**Adenosine 3',5'-diphosphate**

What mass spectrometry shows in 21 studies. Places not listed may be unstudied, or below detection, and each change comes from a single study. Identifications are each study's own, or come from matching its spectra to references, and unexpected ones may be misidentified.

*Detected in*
* liver (Mus musculus) | 4 studies
* gastrocnemius muscle (Mus musculus) | 2 studies
* quadriceps muscle (Mus musculus) | 2 studies
* whole body (Drosophila melanogaster) | 1 study
* patient-derived xenograft tumor (Homo sapiens with Mus musculus) | 1 study
* glioblastoma xenograft (Homo sapiens with Mus musculus) | 1 study
* pancreas (Homo sapiens) | 1 study
* mycelium (Kitasatospora aureofaciens) | 1 study
* lens fiber cells (Mus musculus) | 1 study
* skeletal muscle (Mus musculus) | 1 study
* cerebral cortex (Mus musculus) | 1 study
* brain (Mus musculus) | 1 study
* striatum (Mus musculus) | 1 study
* heart (Mus musculus) | 1 study
* cultured cells (Pseudomonas umsongensis) | 1 study
* cultured cells (Saccharomyces cerevisiae) | 1 study
* cultured cells (Staphylococcus aureus) | 1 study
* heart (Sus scrofa) | 1 study

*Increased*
* high-fat diet vs standard diet, NQO1 transgenic, in skeletal muscle of adult male C57BL/6J mice: 1.8-fold (n=5)

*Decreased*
* ERRα knockout vs wild type, in hearts of 15-week-old male FVB mice: 1.9-fold (n=8)
* ErbB2 knock-in plus ERRα knockout vs wild type, in hearts of 15-week-old male FVB mice: 2.3-fold (n=8)
* ErbB2 knock-in plus ERRα knockout vs ErbB2 knock-in alone, in hearts of 15-week-old male FVB mice: 2.2-fold (n=8)
* PDAC tumor vs non-tumor pancreatic tissue, in pancreatic tissue from patients with pancreatic ductal adenocarcinoma: 2.3-fold (n=33)